LPE 18:0 (entries 1 to 254 of 509)

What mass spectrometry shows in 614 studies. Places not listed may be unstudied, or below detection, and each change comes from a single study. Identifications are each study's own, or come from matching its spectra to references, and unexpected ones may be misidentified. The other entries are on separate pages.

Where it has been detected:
• blood plasma (Homo sapiens) [42 studies]
• blood serum (Homo sapiens) [38 studies]
• blood serum (Mus musculus) [37 studies]
• feces (Mus musculus) [33 studies]
• feces (Homo sapiens) [28 studies]
• liver (Mus musculus) [26 studies]
• cecal contents (Mus musculus) [12 studies]
• blood plasma (Mus musculus) [12 studies]
• heart (Mus musculus) [11 studies]
• brain (Mus musculus) [10 studies]
• colon contents (Mus musculus) [9 studies]
• blood serum (Rattus norvegicus) [9 studies]
• rumen fluid (Bos taurus) [5 studies]
• cecal contents (Gallus gallus) [5 studies]
• breast milk (Homo sapiens) [4 studies]
• gastrocnemius muscle (Mus musculus) [4 studies]
• intestinal contents (Mus musculus) [4 studies]
• feces (Rattus norvegicus) [4 studies]
• liver (Rattus norvegicus) [4 studies]
• blood serum (Sus scrofa) [4 studies]
• blood plasma (Bos taurus) [3 studies]
• head (Drosophila melanogaster) [3 studies]
• HCT116 cells (Homo sapiens) [3 studies]
• saliva (Homo sapiens) [3 studies]
• cerebral cortex (Mus musculus) [3 studies]
• hippocampus (Mus musculus) [3 studies]
• colon (Mus musculus) [3 studies]
• feces (Bos taurus) [2 studies]
• blood serum (Bos taurus) [2 studies]
• cultured cells (Candida albicans) [2 studies]
• intestinal contents (Cyprinus carpio) [2 studies]
• liver (Eleutheronema tetradactylum) [2 studies]
• liver (Homo sapiens) [2 studies]
• platelets (Homo sapiens) [2 studies]
• tear fluid (Homo sapiens) [2 studies]
• intestinal contents (Larimichthys crocea) [2 studies]
• bone marrow-derived dendritic cells (Mus musculus) [2 studies]
• embryonic fibroblasts (Mus musculus) [2 studies]
• lung (Mus musculus) [2 studies]
• striatum (Mus musculus) [2 studies]
• skeletal muscle (Mus musculus) [2 studies]
• inguinal white adipose tissue (Mus musculus) [2 studies]
• C2C12 cells (Mus musculus) [2 studies]
• kidney (Mus musculus) [2 studies]
• quadriceps muscle (Mus musculus) [2 studies]
• cultured cells (Mycolicibacterium smegmatis) [2 studies]
• grain (Oryza sativa) [2 studies]
• longissimus dorsi muscle (Ovis aries) [2 studies]
• blood serum (Ovis aries) [2 studies]
• blood plasma (Rattus norvegicus) [2 studies]
• cecal content (Rattus norvegicus) [2 studies]
• cultured cells (Saccharomyces cerevisiae) [2 studies]
• blood plasma (Sus scrofa) [2 studies]
• feces (Sus scrofa) [2 studies]
• colon contents (Sus scrofa) [2 studies]
• coral fragment (Acropora digitifera) [1 study]
• intestinal contents (Acrossocheilus fasciatus) [1 study]
• salivary gland (Aedes aegypti) [1 study]
• cultured cells (Alexandrium pacificum) [1 study]
• skin (Anas platyrhynchos) [1 study]
• feces (Andrias davidianus) [1 study]
• larva (Anisakis simplex) [1 study]
• subcutaneous adipose tissue (Anser cygnoides) [1 study]
• visceral adipose tissue (Anser cygnoides) [1 study]
• whole organism (Aphis gossypii) [1 study]
• abdomen (Apis mellifera) [1 study]
• hemolymph (Apis mellifera) [1 study]
• liver (Aquarana catesbeiana) [1 study]
• root (Arabidopsis thaliana) [1 study]
• whole plant (Arabidopsis thaliana) [1 study]
• leaf (Arrhenatherum elatius) [1 study]
• fine root (Arrhenatherum elatius) [1 study]
• mycelium (Aspergillus fumigatus) [1 study]
• thallus (Asterella gracilis) [1 study]
• thallus (Athalamia hyalina) [1 study]
• polyp (Aurelia coerulea) [1 study]
• polyp (Aurelia coerulea with Bacillus paramycoides) [1 study]
• coelomic fluid (Azumapecten farreri) [1 study]
• brain (Bombus terrestris) [1 study]
• hemolymph (Bombus terrestris) [1 study]
• wing (Bombyx mori) [1 study]
• midgut (Bombyx mori) [1 study]
• whole organism (Bombyx mori) [1 study]
• Malpighian tubules (Bombyx mori) [1 study]
• whole larva (Bombyx mori) [1 study]
• liver (Bos grunniens) [1 study]
• rumen fluid (Bos grunniens) [1 study]
• milk (Bos taurus) [1 study]
• MDBK cells (Bos taurus) [1 study]
• jejunal contents (Bos taurus) [1 study]
• rectal contents (Bos taurus) [1 study]
• colostrum (Bos taurus) [1 study]
• root (Brassica rapa) [1 study]
• leaf (Bromus erectus) [1 study]
• fine root (Bromus erectus) [1 study]
• young adult (Caenorhabditis elegans) [1 study]
• copepodite (Calanus helgolandicus with Calanus finmarchicus) [1 study]
• leaf (Camellia lanceoleosa) [1 study]
• root (Camellia lanceoleosa) [1 study]
• stem (Camellia lanceoleosa) [1 study]
• flower (Camellia lanceoleosa) [1 study]
• seed coat (Camellia lanceoleosa) [1 study]
• seed kernel (Camellia lanceoleosa) [1 study]
• leaf (Camellia sinensis) [1 study]
• cultured cells (Candida glabrata) [1 study]
• ovary (Canis lupus familiaris) [1 study]
• blood plasma (Canis lupus familiaris) [1 study]
• inflorescence (Cannabis sativa) [1 study]
• semen (Capra hircus) [1 study]
• skeletal muscle (Capra hircus) [1 study]
• rumen fluid (Capra hircus) [1 study]
• blood serum (Capra hircus) [1 study]
• ovary (Capra hircus) [1 study]
• uterus (Capra hircus) [1 study]
• pericarp (Capsicum annuum) [1 study]
• seed (Capsicum annuum) [1 study]
• placenta (Capsicum annuum) [1 study]
• calyx (Capsicum annuum) [1 study]
• fruit stalk (Capsicum annuum) [1 study]
• antler tip mesenchyme (Cervus nippon) [1 study]
• cultured cells (Chromochloris zofingiensis) [1 study]
• fruit pith (Citrus reticulata) [1 study]
• oocytes (Crassostrea gigas) [1 study]
• root (Cucurbita pepo) [1 study]
• hindgut (Cyprinus carpio) [1 study]
• hindgut (Cyprinus carpio with Aeromonas hydrophila) [1 study]
• mycelium (Cytospora chrysosperma) [1 study]
• kidney marrow (Danio rerio) [1 study]
• whole adult (Drosophila melanogaster) [1 study]
• whole body (Drosophila melanogaster) [1 study]
• gut (Eisenia fetida) [1 study]
• brain (Eleutheronema tetradactylum) [1 study]
• intestine (Eleutheronema tetradactylum) [1 study]
• hepatopancreas (Eriocheir sinensis) [1 study]
• blood serum (Felis catus) [1 study]
• feces (Felis catus) [1 study]
• fine root (Festuca rubra) [1 study]
• mycelium (Fusarium oxysporum) [1 study]
• lung (Gallus gallus) [1 study]
• lung (Gallus gallus with Avian orthoavulavirus 1) [1 study]
• blood plasma (Gallus gallus) [1 study]
• blood plasma (Gallus gallus with Mycoplasma synoviae) [1 study]
• jejunal contents (Gallus gallus) [1 study]
• blood serum (Gallus gallus) [1 study]
• liver (Gallus gallus) [1 study]
• tuber (Gastrodia elata with Heyndrickxia coagulans) [1 study]
• leaf (Geranium pratense) [1 study]
• mycelium (Glomerella cingulata) [1 study]
• seed (Glycine max) [1 study]
• cultured cells (Hannaella zeae) [1 study]
• blood (Homo sapiens) [1 study]
• nasal cavity (Homo sapiens) [1 study]
• HONE-1 cells (Homo sapiens) [1 study]
• HL-60 cells (Homo sapiens) [1 study]
• T47D cells (Homo sapiens) [1 study]
• HCCLM3 cells (Homo sapiens) [1 study]
• myometrium (Homo sapiens) [1 study]
• HAP1 cells (Homo sapiens) [1 study]
• colorectal tumor (Homo sapiens) [1 study]
• carotid atherosclerotic plaque (Homo sapiens) [1 study]
• HepG2 cells (Homo sapiens) [1 study]
• NCI-H28 cells (Homo sapiens) [1 study]
• nasal lavage fluid (Homo sapiens) [1 study]
• aortic valve (Homo sapiens) [1 study]
• HEK293T cells (Homo sapiens) [1 study]
• vagina (Homo sapiens) [1 study]
• bronchoalveolar lavage fluid (Homo sapiens) [1 study]
• skeletal muscle (Homo sapiens) [1 study]
• iPSC-derived brain organoids (Homo sapiens) [1 study]
• heart left ventricle (Homo sapiens) [1 study]
• colostrum (Homo sapiens) [1 study]
• HK-2 cells (Homo sapiens) [1 study]
• A549 cells (Homo sapiens) [1 study]
• breast cancer xenograft (Homo sapiens with Mus musculus) [1 study]
• breast cancer xenograft (Homo sapiens with Mus musculus with Gallus gallus) [1 study]
• HEK293 cells (Homo sapiens) [1 study]
• LIM1215 cells (Homo sapiens) [1 study]
• diabetic foot ulcer (Homo sapiens with Staphylococcus aureus) [1 study]
• AGS cells (Homo sapiens) [1 study]
• colon (Homo sapiens) [1 study]
• THLE-2 cells (Homo sapiens) [1 study]
• NCI-H460 cells (Homo sapiens) [1 study]
• HEC-1-B cells (Homo sapiens) [1 study]
• left atrial appendage (Homo sapiens) [1 study]
• SK-OV-3 cells (Homo sapiens) [1 study]
• cerebrospinal fluid (Homo sapiens) [1 study]
• skin fibroblasts (Homo sapiens) [1 study]
• seminal plasma (Homo sapiens) [1 study]
• N/TERT-1 cells (Homo sapiens) [1 study]
• 786-O xenograft tumor (Homo sapiens with Mus musculus) [1 study]
• glioma cells (Homo sapiens) [1 study]
• biliary organoids (Homo sapiens) [1 study]
• Hep3B cells (Homo sapiens) [1 study]
• cortical organoids (Homo sapiens) [1 study]
• AGS cells (Homo sapiens with Helicobacter pylori) [1 study]
• AGS cells (Homo sapiens with Helicobacter pylori with Latilactobacillus sakei) [1 study]
• corneal epithelial cells (Homo sapiens) [1 study]
• corneal epithelial cells (Homo sapiens with Panax notoginseng) [1 study]
• A2780/DDP cells (Homo sapiens) [1 study]
• breast (Homo sapiens) [1 study]
• bronchial epithelial lining fluid (Homo sapiens) [1 study]
• sputum (Homo sapiens) [1 study]
• Ramos cells (Homo sapiens) [1 study]
• urine (Homo sapiens) [1 study]
• PC-3M cells (Homo sapiens) [1 study]
• skin (Homo sapiens) [1 study]
• patient-derived xenograft tumor (Homo sapiens with Mus musculus) [1 study]
• breast tumor (Homo sapiens) [1 study]
• meconium (Homo sapiens) [1 study]
• leukocytes (Homo sapiens) [1 study]
• HepaRG cells (Homo sapiens) [1 study]
• hepatocytes (Homo sapiens) [1 study]
• blood plasma (Homo sapiens with Trypanosoma brucei) [1 study]
• gingiva (Homo sapiens) [1 study]
• uterine fluid (Homo sapiens) [1 study]
• meningioma (Homo sapiens) [1 study]
• semen (Homo sapiens) [1 study]
• MCF-7 cells (Homo sapiens) [1 study]
• MDA-MB-231 cells (Homo sapiens) [1 study]
• THP-1 macrophages (Homo sapiens) [1 study]
• activated T cells (Homo sapiens) [1 study]
• pancreatic islets (Homo sapiens) [1 study]
• esophageal squamous cell carcinoma cells (Homo sapiens) [1 study]
• glioblastoma xenograft (Homo sapiens with Mus musculus) [1 study]
• brain organoids (Homo sapiens) [1 study]
• nasal mucus (Homo sapiens) [1 study]
• H9 embryonic stem cells (Homo sapiens) [1 study]
• regulatory T cells (Homo sapiens) [1 study]
• colorectum (Homo sapiens) [1 study]
• OVCAR-8 cells (Homo sapiens) [1 study]
• 786-O cells (Homo sapiens) [1 study]
• in vitro-differentiated adipocytes (Homo sapiens) [1 study]
• corpus callosum (Homo sapiens) [1 study]
• PANC-1 cells (Homo sapiens) [1 study]
• SW1990 cells (Homo sapiens) [1 study]
• pancreas (Homo sapiens) [1 study]
• Panc 10.05 cells (Homo sapiens) [1 study]
• breast cancer cell lines (Homo sapiens) [1 study]
• ISE6 cells (Ixodes scapularis) [1 study]
• ISE6 cells (Ixodes scapularis with Anaplasma phagocytophilum) [1 study]
• ISE6 cells (Ixodes scapularis with Borrelia burgdorferi) [1 study]
• ISE6 cells (Ixodes scapularis with Rickettsia buchneri) [1 study]
• leaf (Knautia arvensis) [1 study]
• fine root (Knautia arvensis) [1 study]
• leaf (Lathyrus pratensis) [1 study]
• fine root (Lathyrus pratensis) [1 study]
• hemolymph plasma (Litopenaeus vannamei with Vibrio parahaemolyticus) [1 study]
• leaf (Lotus corniculatus) [1 study]
• fine root (Lotus corniculatus) [1 study]
• bud (Lycium barbarum) [1 study]
• forewing (Lycorma delicatula) [1 study]
• larva (Lysiphlebia japonica) [1 study]
• pupa (Lysiphlebia japonica) [1 study]
• hemolymph (Macrobrachium rosenbergii) [1 study]